## DG 18:0_18:0

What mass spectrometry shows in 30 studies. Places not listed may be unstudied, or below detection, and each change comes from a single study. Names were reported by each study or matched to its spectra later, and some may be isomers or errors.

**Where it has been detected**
  heart (Mus musculus) — 3 studies
  blood plasma (Homo sapiens) — 2 studies
  wing (Bombyx mori) — 1 study
  seed (Coffea arabica) — 1 study
  HEK293T cells (Homo sapiens) — 1 study
  HCT116 cells (Homo sapiens) — 1 study
  iPSC-derived brain organoids (Homo sapiens) — 1 study
  LIM1215 cells (Homo sapiens) — 1 study
  NCI-H460 cells (Homo sapiens) — 1 study
  HEC-1-B cells (Homo sapiens) — 1 study
  breast milk (Homo sapiens) — 1 study
  N/TERT-1 cells (Homo sapiens) — 1 study
  cortical organoids (Homo sapiens) — 1 study
  saliva (Homo sapiens) — 1 study
  cerebral cortex (Homo sapiens) — 1 study
  gastrocnemius muscle (Mus musculus) — 1 study
  blood plasma (Mus musculus) — 1 study
  skin (Mus musculus) — 1 study
  C2C12 cells (Mus musculus) — 1 study
  hepatocytes (Mus musculus) — 1 study
  milk (Mus musculus) — 1 study
  brain (Mus musculus) — 1 study
  liver (Mus musculus) — 1 study
  retina (Mus musculus) — 1 study
  colon contents (Mus musculus) — 1 study
  colon contents (Mus musculus with Trichinella spiralis) — 1 study
  hippocampus (Mus musculus) — 1 study
  backfat (Sus scrofa) — 1 study
  abdominal subcutaneous adipose tissue (Sus scrofa) — 1 study
  bone marrow adipose tissue (Sus scrofa) — 1 study
  mesenteric adipose tissue (Sus scrofa) — 1 study
  epicardial adipose tissue (Sus scrofa) — 1 study
  omental adipose tissue (Sus scrofa) — 1 study
  intermuscular adipose tissue (Sus scrofa) — 1 study
  mammary adipose tissue (Sus scrofa) — 1 study
  subcutaneous adipose tissue (Sus scrofa) — 1 study
  pericardial adipose tissue (Sus scrofa) — 1 study
  perirenal adipose tissue (Sus scrofa) — 1 study
  retroperitoneal adipose tissue (Sus scrofa) — 1 study
  spleen-associated adipose tissue (Sus scrofa) — 1 study
  perivascular adipose tissue (Sus scrofa) — 1 study

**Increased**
  day 7 thrombopoietin culture vs freshly isolated day 0 — megakaryocytes from bone marrow of C57BL/6J mice — 3.7-fold (n=3)